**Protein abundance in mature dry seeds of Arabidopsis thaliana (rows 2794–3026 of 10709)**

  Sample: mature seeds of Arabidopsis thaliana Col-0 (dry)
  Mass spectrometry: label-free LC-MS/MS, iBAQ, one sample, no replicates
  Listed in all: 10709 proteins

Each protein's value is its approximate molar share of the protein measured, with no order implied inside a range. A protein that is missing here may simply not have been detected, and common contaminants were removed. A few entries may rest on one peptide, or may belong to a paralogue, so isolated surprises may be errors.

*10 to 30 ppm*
{"gene": "2ODDC23.1", "protein_name": "Homoarginine-6-hydroxylase 2-ODD-C23.1"}
{"gene": "AARE", "protein_name": "Acylamino-acid-releasing enzyme"}
{"gene": "ABC1K7", "protein_name": "Protein ACTIVITY OF BC1 COMPLEX KINASE 7, chloroplastic"}
{"gene": "ABCF3", "protein_name": "ABC transporter F family member 3"}
{"gene": "ABCI6", "protein_name": "ABC transporter I family member 6, chloroplastic"}
{"gene": "ACH2", "protein_name": "Acyl-CoA hydrolase 2"}
{"gene": "ACX2", "protein_name": "Acyl-coenzyme A oxidase 2, peroxisomal"}
{"gene": "AGO2", "protein_name": "Protein argonaute 2"}
{"gene": "AHL11", "protein_name": "AT-hook motif nuclear-localized protein 11"}
{"gene": "AHL13", "protein_name": "AT-hook motif nuclear-localized protein 13"}
{"gene": "ALDH3F1", "protein_name": "Aldehyde dehydrogenase family 3 member F1"}
{"gene": "AOC3", "protein_name": "Allene oxide cyclase 3, chloroplastic"}
{"gene": "APF1", "protein_name": "Aspartyl protease family protein 1"}
{"gene": "APS4", "protein_name": "ATP sulfurylase 4, chloroplastic"}
{"gene": "APT3", "protein_name": "Adenine phosphoribosyltransferase 3"}
{"gene": "ARA1", "protein_name": "L-arabinokinase"}
{"gene": "ASB2", "protein_name": "Anthranilate synthase beta subunit 2, chloroplastic"}
{"gene": "At1g04830", "protein_name": "Ypt/Rab-GAP domain of gyp1p superfamily protein"}
{"gene": "At1g06960", "protein_name": "U2 small nuclear ribonucleoprotein B'' 2"}
{"gene": "At1g07360", "protein_name": "Zinc finger CCCH domain-containing protein 4"}
{"gene": "At1g10850", "protein_name": "Receptor-kinase isolog"}
{"gene": "At1g22600", "protein_name": "Late embryogenesis abundant protein (LEA) family protein"}
{"gene": "AT1G25211", "protein_name": ""}
{"gene": "At1g36730", "protein_name": "Probable eukaryotic translation initiation factor 5-1"}
{"gene": "At1g42480", "protein_name": "TLR4 regulator/MIR-interacting MSAP protein"}
{"gene": "At1g47970", "protein_name": "At1g47970"}
{"gene": "At1g49750", "protein_name": "At1g49750"}
{"gene": "At1g54220", "protein_name": "Dihydrolipoyllysine-residue acetyltransferase component 3 of pyruvate dehydrogenase complex, mitochondrial"}
{"gene": "AT1G56050", "protein_name": ""}
{"gene": "At1g61670", "protein_name": "Lung seven transmembrane receptor family protein"}
{"gene": "At1g61730", "protein_name": "Probable transcription factor At1g61730"}
{"gene": "At1g65250", "protein_name": "Probable inactive receptor-like protein kinase At1g65250"}
{"gene": "AT1G65540", "protein_name": ""}
{"gene": "At1g67600", "protein_name": "Acid phosphatase/vanadium-dependent haloperoxidase-related protein"}
{"gene": "At1g69510", "protein_name": "cAMP-regulated phosphoprotein 19-related protein"}
{"gene": "At1g71840", "protein_name": "Transducin family protein / WD-40 repeat family protein"}
{"gene": "At1g73650", "protein_name": "Steroid 5-alpha reductase C-terminal domain-containing protein"}
{"gene": "At1g80030", "protein_name": "AT1G80030 protein"}
{"gene": "AT2G01710", "protein_name": ""}
{"gene": "At2g03820", "protein_name": "60S ribosomal export protein NMD3"}
{"gene": "At2g16710", "protein_name": "Iron-sulfur assembly protein IscA-like 1, mitochondrial"}
{"gene": "At2g18510", "protein_name": "Splicing factor 3B subunit 4"}
{"gene": "At2g28680", "protein_name": "Cupin type-1 domain-containing protein"}
{"gene": "At2g37400", "protein_name": "Uncharacterized protein"}
{"gene": "At2g41040", "protein_name": "Uncharacterized methyltransferase At2g41040, chloroplastic"}
{"gene": "At2g46140", "protein_name": "Desiccation-related protein At2g46140"}
{"gene": "AT2G47960", "protein_name": ""}
{"gene": "At3g02420", "protein_name": "AT3g02420/F16B3_5"}
{"gene": "At3g03980", "protein_name": "NADPH-dependent aldehyde reductase-like protein, chloroplastic"}
{"gene": "At3g14220", "protein_name": "GDSL esterase/lipase At3g14220"}
{"gene": "At3g22290", "protein_name": "Endoplasmic reticulum vesicle transporter protein"}
{"gene": "At3g23180", "protein_name": "HR-like lesion-inducing protein"}
{"gene": "At3g27570", "protein_name": "AT3g27570/MMJ24_12"}
{"gene": "At3g28720", "protein_name": "(thale cress) hypothetical protein"}
{"gene": "At3g44190", "protein_name": "FAD/NAD(P)-binding oxidoreductase family protein"}
{"gene": "At3g44620", "protein_name": "acid phosphatase"}
{"gene": "At3g45190", "protein_name": "SIT4 phosphatase-associated family protein"}
{"gene": "At3g45770", "protein_name": "Enoyl-[acyl-carrier-protein] reductase, mitochondrial"}
{"gene": "At3g55140", "protein_name": "Pectate lyase"}
{"gene": "At3g57050", "protein_name": "Cystathionine beta-lyase, chloroplastic"}
{"gene": "At3g59980", "protein_name": "(thale cress) hypothetical protein"}
{"gene": "At3g62310", "protein_name": "Probable pre-mRNA-splicing factor ATP-dependent RNA helicase DEAH2"}
{"gene": "AT3G62840", "protein_name": ""}
{"gene": "At4g01040", "protein_name": "Chitinase domain-containing protein 1"}
{"gene": "At4g11790", "protein_name": "Uncharacterized protein AT4g11790"}
{"gene": "At4g13720", "protein_name": "Inosine triphosphate pyrophosphatase"}
{"gene": "AT4G17140", "protein_name": ""}
{"gene": "At4g26910", "protein_name": "Dihydrolipoyllysine-residue succinyltransferase component of 2-oxoglutarate dehydrogenase complex 2, mitochondrial"}
{"gene": "At4g27020", "protein_name": "AT4g27020/F10M23_360"}
{"gene": "At4g27120", "protein_name": "DDRGK domain-containing protein 1"}
{"gene": "At4g29590", "protein_name": "S-adenosyl-L-methionine-dependent methyltransferases superfamily protein"}
{"gene": "At4g29870", "protein_name": "At4g29870"}
{"gene": "At4g31860", "protein_name": "Probable protein phosphatase 2C 60"}
{"gene": "At4g32130", "protein_name": "ER membrane protein complex subunit 7 homolog"}
{"gene": "At4g32680", "protein_name": "Transmembrane protein"}
{"gene": "At4g32920", "protein_name": "Uncharacterized protein AT4g32920"}
{"gene": "At4g36010", "protein_name": "Pathogenesis-related thaumatin superfamily protein"}
{"gene": "At4g37210", "protein_name": "Tetratricopeptide SHNi-TPR domain-containing protein"}
{"gene": "At4g37560", "protein_name": "Acetamidase/Formamidase family protein"}
{"gene": "At5g03460", "protein_name": "(thale cress) hypothetical protein"}
{"gene": "At5g07340", "protein_name": "Calnexin homolog 2"}
{"gene": "At5g09300", "protein_name": "2-oxoisovalerate dehydrogenase subunit alpha 2, mitochondrial"}
{"gene": "At5g10950", "protein_name": "Tudor/PWWP/MBT superfamily protein"}
{"gene": "AT5G17070", "protein_name": ""}
{"gene": "At5g19110", "protein_name": "Eukaryotic aspartyl protease family protein"}
{"gene": "At5g20160", "protein_name": "H/ACA ribonucleoprotein complex subunit 2"}
{"gene": "At5g24490", "protein_name": "30S ribosomal protein"}
{"gene": "At5g25940", "protein_name": "Nodulin-like protein"}
{"gene": "AT5G42150", "protein_name": ""}
{"gene": "At5g45920", "protein_name": "GDSL esterase/lipase At5g45920"}
{"gene": "AT5G51400", "protein_name": ""}
{"gene": "At5g53330", "protein_name": "(thale cress) hypothetical protein"}
{"gene": "At5g53650", "protein_name": "Transmembrane protein"}
{"gene": "At5g55050", "protein_name": "GDSL esterase/lipase At5g55050"}
{"gene": "At5g57950", "protein_name": "PDZ domain-containing protein"}
{"gene": "At5g58800", "protein_name": "Probable NAD(P)H dehydrogenase (quinone) FQR1-like 3"}
{"gene": "At5g64400", "protein_name": "(thale cress) hypothetical protein"}
{"gene": "ATR1", "protein_name": "NADPH--cytochrome P450 reductase 1"}
{"gene": "BETAA-AD", "protein_name": "Beta-adaptin-like protein A"}
{"gene": "BIG5", "protein_name": "Brefeldin A-inhibited guanine nucleotide-exchange protein 5"}
{"gene": "CDC48E", "protein_name": "Cell division control protein 48 homolog E"}
{"gene": "CHLP", "protein_name": "Geranylgeranyl diphosphate reductase, chloroplastic"}
{"gene": "CHS", "protein_name": "Chalcone synthase"}
{"gene": "CJD1", "protein_name": "Protein CHLOROPLAST J-LIKE DOMAIN 1, chloroplastic"}
{"gene": "clpP1", "protein_name": "Chloroplastic ATP-dependent Clp protease proteolytic subunit 1"}
{"gene": "CLPT2", "protein_name": "ATP-dependent Clp protease ATP-binding subunit CLPT2, chloroplastic"}
{"gene": "CPSF73-I", "protein_name": "Cleavage and polyadenylation specificity factor subunit 3-I"}
{"gene": "CSP3", "protein_name": "Cold shock domain-containing protein 3"}
{"gene": "CUL4", "protein_name": "Cullin-4"}
{"gene": "CXE4", "protein_name": "Probable carboxylesterase 4, mitochondrial"}
{"gene": "CYP97B3", "protein_name": "Cytochrome P450 97B3, chloroplastic"}
{"gene": "CYSD1", "protein_name": "Bifunctional L-3-cyanoalanine synthase/cysteine synthase D1"}
{"gene": "CYSD2", "protein_name": "Bifunctional L-3-cyanoalanine synthase/cysteine synthase D2"}
{"gene": "DABB1", "protein_name": "Stress-response A/B barrel domain-containing protein DABB1"}
{"gene": "DMP4", "protein_name": "Protein DMP4"}
{"gene": "DPA", "protein_name": "Transcription factor-like protein DPA"}
{"gene": "ECA1", "protein_name": "Calcium-transporting ATPase 1, endoplasmic reticulum-type"}
{"gene": "EIF(ISO)4G1", "protein_name": "Eukaryotic translation initiation factor isoform 4G-1"}
{"gene": "ELC", "protein_name": "Protein ELC"}
{"gene": "EMB2769", "protein_name": ""}
{"gene": "EP3", "protein_name": "Endochitinase EP3"}
{"gene": "ETFQO", "protein_name": "Electron transfer flavoprotein-ubiquinone oxidoreductase, mitochondrial"}
{"gene": "EXO70A1", "protein_name": "Exocyst complex component EXO70A1"}
{"gene": "FATA2", "protein_name": "Oleoyl-acyl carrier protein thioesterase 2, chloroplastic"}
{"gene": "FIM1", "protein_name": "Fimbrin-1"}
{"gene": "FKBP16-4", "protein_name": "Peptidyl-prolyl cis-trans isomerase FKBP16-4, chloroplastic"}
{"gene": "FMT", "protein_name": "Clustered mitochondria protein"}
{"gene": "FPGS1", "protein_name": "Folylpolyglutamate synthase"}
{"gene": "FRS9", "protein_name": "Protein FAR1-RELATED SEQUENCE 9"}
{"gene": "FTRC", "protein_name": "Ferredoxin-thioredoxin reductase catalytic chain, chloroplastic"}
{"gene": "FTSH11", "protein_name": "ATP-dependent zinc metalloprotease FTSH 11, chloroplastic/mitochondrial"}
{"gene": "FTSZ2-2", "protein_name": "Cell division protein FtsZ homolog 2-2, chloroplastic"}
{"gene": "FUC1", "protein_name": "Alpha-L-fucosidase 1"}
{"gene": "FYPP3", "protein_name": "Phytochrome-associated serine/threonine-protein phosphatase 3"}
{"gene": "GAPCP1", "protein_name": "Glyceraldehyde-3-phosphate dehydrogenase GAPCP1, chloroplastic"}
{"gene": "GEP", "protein_name": "Probable glutamyl endopeptidase, chloroplastic"}
{"gene": "GER1", "protein_name": "GDP-L-fucose synthase 1"}
{"gene": "GLUTRBP", "protein_name": "Glutamyl-tRNA reductase-binding protein, chloroplastic"}
{"gene": "GPT1", "protein_name": "Glucose-6-phosphate/phosphate translocator 1, chloroplastic"}
{"gene": "GSTF5", "protein_name": "Glutathione S-transferase F5"}
{"gene": "GSTU9", "protein_name": "Glutathione S-transferase U9"}
{"gene": "GULLO5", "protein_name": "L-gulonolactone oxidase 5"}
{"gene": "HAG2", "protein_name": "Histone acetyltransferase type B catalytic subunit"}
{"gene": "HPD", "protein_name": "4-hydroxyphenylpyruvate dioxygenase"}
{"gene": "HSP17.6", "protein_name": "17.6 kDa class II heat shock protein"}
{"gene": "HSP90-3", "protein_name": "Heat shock protein 90-3"}
{"gene": "IMK3", "protein_name": "Probable leucine-rich repeat receptor-like protein kinase IMK3"}
{"gene": "IPK2b", "protein_name": "Inositol polyphosphate multikinase beta"}
{"gene": "ISPF", "protein_name": "2-C-methyl-D-erythritol 2,4-cyclodiphosphate synthase, chloroplastic"}
{"gene": "LSM8", "protein_name": "Sm-like protein LSM8"}
{"gene": "MCTP6", "protein_name": "Multiple C2 domain and transmembrane region protein 6"}
{"gene": "MORF8", "protein_name": "Multiple organellar RNA editing factor 8, chloroplastic/mitochondrial"}
{"gene": "MTHFR2", "protein_name": "Methylenetetrahydrofolate reductase (NADH) 2"}
{"gene": "MUB3", "protein_name": "Membrane-anchored ubiquitin-fold protein 3"}
{"gene": "MYH", "protein_name": "Adenine DNA glycosylase"}
{"gene": "NAD-ME1", "protein_name": "NAD-dependent malic enzyme 1, mitochondrial"}
{"gene": "NADP-ME4", "protein_name": "NADP-dependent malic enzyme 4, chloroplastic"}
{"gene": "NAT5", "protein_name": "Nucleobase-ascorbate transporter 5"}
{"gene": "NCA1", "protein_name": "Protein NCA1"}
{"gene": "NHL1", "protein_name": "NDR1/HIN1-like protein 1"}
{"gene": "NPF8.2", "protein_name": "Protein NRT1/ PTR FAMILY 8.2"}
{"gene": "NSP4", "protein_name": "Thiohydroximate-O-sulfate sulfur/sulfate-lyase (nitrile-forming) NSP4"}
{"gene": "OEP80", "protein_name": "Outer envelope protein 80, chloroplastic"}
{"gene": "P4H5", "protein_name": "Prolyl 4-hydroxylase 5"}
{"gene": "PAE3", "protein_name": "Pectin acetylesterase 3"}
{"gene": "PAT", "protein_name": "Bifunctional aspartate aminotransferase and glutamate/aspartate-prephenate aminotransferase"}
{"gene": "PDH-E1 BETA", "protein_name": "Pyruvate dehydrogenase E1 component subunit beta-2, chloroplastic"}
{"gene": "PDIL5-3", "protein_name": "Protein disulfide-isomerase 5-3"}
{"gene": "PDP3", "protein_name": "PWWP domain-containing protein 3"}
{"gene": "PDX12", "protein_name": "Pyridoxal 5'-phosphate synthase-like subunit PDX1.2"}
{"gene": "PER43", "protein_name": "Peroxidase 43"}
{"gene": "PEX22", "protein_name": "Peroxisome biogenesis protein 22"}
{"gene": "PFD3", "protein_name": "Prefoldin subunit 3"}
{"gene": "PFD5", "protein_name": "Prefoldin subunit 5"}
{"gene": "PPOX2", "protein_name": "Protoporphyrinogen oxidase 2, chloroplastic/mitochondrial"}
{"gene": "PPT1", "protein_name": "Phosphoenolpyruvate/phosphate translocator 1, chloroplastic"}
{"gene": "PUB1", "protein_name": "Probable ubiquitin conjugation factor E4"}
{"gene": "QRT3", "protein_name": "Polygalacturonase QRT3"}
{"gene": "RABA1B", "protein_name": "Ras-related protein RABA1b"}
{"gene": "RANGAP2", "protein_name": "RAN GTPase-activating protein 2"}
{"gene": "RBP47B'", "protein_name": "Polyadenylate-binding protein RBP47B'"}
{"gene": "RD29A", "protein_name": "Low-temperature-induced 78 kDa protein"}
{"gene": "REM1.4", "protein_name": "Remorin 1.4"}
{"gene": "RER2", "protein_name": "Protein RETICULATA-RELATED 2, chloroplastic"}
{"gene": "RH8", "protein_name": "DEAD-box ATP-dependent RNA helicase 8"}
{"gene": "RHM1", "protein_name": "Trifunctional UDP-glucose 4,6-dehydratase/UDP-4-keto-6-deoxy-D-glucose 3,5-epimerase/UDP-4-keto-L-rhamnose-reductase RHM1"}
{"gene": "RNS3", "protein_name": "Ribonuclease 3"}
{"gene": "rpl16", "protein_name": "Large ribosomal subunit protein uL16c"}
{"gene": "rpl2-A", "protein_name": "Large ribosomal subunit protein uL2cz/uL2cy"}
{"gene": "RPL24B", "protein_name": "Large ribosomal subunit protein eL24y"}
{"gene": "RPL35D", "protein_name": "Large ribosomal subunit protein uL29w"}
{"gene": "RPL5", "protein_name": "Large ribosomal subunit protein uL5c"}
{"gene": "rps11", "protein_name": "Small ribosomal subunit protein uS11c"}
{"gene": "RPS16-1", "protein_name": "Small ribosomal subunit protein bS16cy"}
{"gene": "RPS17", "protein_name": "Small ribosomal subunit protein uS17c"}
{"gene": "RPS17D", "protein_name": "Small ribosomal subunit protein eS17w"}
{"gene": "RPS19B", "protein_name": "Small ribosomal subunit protein eS19y"}
{"gene": "rps5", "protein_name": "Small ribosomal subunit protein uS5c"}
{"gene": "RS31", "protein_name": "Serine/arginine-rich splicing factor RS31"}
{"gene": "SBT1.6", "protein_name": "Subtilisin-like protease SBT1.6"}
{"gene": "SBT5.4", "protein_name": "Subtilisin-like protease SBT5.4"}
{"gene": "SC35", "protein_name": "Serine/arginine-rich splicing factor SC35"}
{"gene": "SCPL26", "protein_name": "Serine carboxypeptidase-like 26"}
{"gene": "SEC23D", "protein_name": "Protein transport protein SEC23 D"}
{"gene": "SEC8", "protein_name": "Exocyst complex component SEC8"}
{"gene": "SIP1-1", "protein_name": "Aquaporin SIP1-1"}
{"gene": "SKIP", "protein_name": "SNW/SKI-interacting protein"}
{"gene": "SR30", "protein_name": "Serine/arginine-rich splicing factor SR30"}
{"gene": "SRP9", "protein_name": "Signal recognition particle 9 kDa protein"}
{"gene": "SSL6", "protein_name": "Protein STRICTOSIDINE SYNTHASE-LIKE 6"}
{"gene": "SSRP1", "protein_name": "FACT complex subunit SSRP1"}
{"gene": "STT3B", "protein_name": "Dolichyl-diphosphooligosaccharide--protein glycosyltransferase subunit STT3B"}
{"gene": "SUN1", "protein_name": "SUN domain-containing protein 1"}
{"gene": "THG1", "protein_name": "tRNA(His) guanylyltransferase 1"}
{"gene": "TIC21", "protein_name": "Protein TIC 21, chloroplastic"}
{"gene": "TIC22", "protein_name": "Protein TIC 22, chloroplastic"}
{"gene": "TL17", "protein_name": "Thylakoid lumenal 17.4 kDa protein, chloroplastic"}
{"gene": "TOM20-4", "protein_name": "Mitochondrial import receptor subunit TOM20-4"}
{"gene": "TPR3", "protein_name": ""}
{"gene": "TRN1", "protein_name": "Transportin-1"}
{"gene": "U1A", "protein_name": "U1 small nuclear ribonucleoprotein A"}
{"gene": "U2AF65B", "protein_name": "Splicing factor U2af large subunit B"}
{"gene": "UEV1D", "protein_name": "Ubiquitin-conjugating enzyme E2 variant 1D"}
{"gene": "UGD3", "protein_name": "UDP-glucose 6-dehydrogenase 3"}
{"gene": "UGLYAH", "protein_name": "(S)-ureidoglycine aminohydrolase"}
{"gene": "UGT84A2", "protein_name": "UDP-glycosyltransferase 84A2"}
{"gene": "UGT87A2", "protein_name": "UDP-glycosyltransferase 87A2"}
{"gene": "UPF1", "protein_name": "Regulator of nonsense transcripts 1 homolog"}
{"gene": "VAMP711", "protein_name": "Vesicle-associated membrane protein 711"}
{"gene": "VPS2.1", "protein_name": "Vacuolar protein sorting-associated protein 2 homolog 1"}
{"gene": "VPS35A", "protein_name": "Vacuolar protein sorting-associated protein 35A"}
{"gene": "WHY1", "protein_name": "Single-stranded DNA-binding protein WHY1, chloroplastic"}
{"gene": "WHY2", "protein_name": "Single-stranded DNA-binding protein WHY2, mitochondrial"}